Title: Dissolved metabolites in seawater after incubation with the massive starlet coral Siderastrea siderea

Siderastrea siderea is a massive, reef-building stony coral common on Caribbean reefs. Fragments were held for eight hours in filtered offshore seawater in lit, aerated tanks. The water was then refiltered, acidified and passed through a hydrophobic solid-phase resin, and the retained compounds were quantified by targeted LC-MS/MS with authentic standards. The measured water contains coral exudates on top of the dissolved organic matter of the original seawater.

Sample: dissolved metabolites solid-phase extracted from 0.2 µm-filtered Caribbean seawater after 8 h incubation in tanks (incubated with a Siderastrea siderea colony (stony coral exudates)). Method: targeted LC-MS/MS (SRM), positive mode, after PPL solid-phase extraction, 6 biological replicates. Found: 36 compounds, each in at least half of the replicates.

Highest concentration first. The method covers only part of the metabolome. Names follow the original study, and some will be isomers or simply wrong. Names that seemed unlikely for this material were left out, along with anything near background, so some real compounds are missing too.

Phycocyanobilin; Phenylalanine; Adenine; Glutathione disulfide; Tryptophan; Asparagine; Caffeine; Histamine; N-Acetylglucosamine; Valine; Tyrosine; Guanine; Aspartic acid; Isoleucine; Aminobenzoic acid; Leucine; Kynurenine; Citrulline; Adenosine; Riboflavin; Alanine; Guanosine; Deoxycytidine; Tryptamine; Proline; Lysine; 5'-Methylthioadenosine; AMP.
UMP; Arginine; NAD+; N-Acetylmuramic acid; S-Adenosylhomocysteine; Cytosine; Homarine; Xanthine.

Phycocyanobilin, phenylalanine, adenine and oxidized glutathione head the list. The indole amine tryptamine is detected, as is the amino sugar N-acetylglucosamine, a building block of chitin.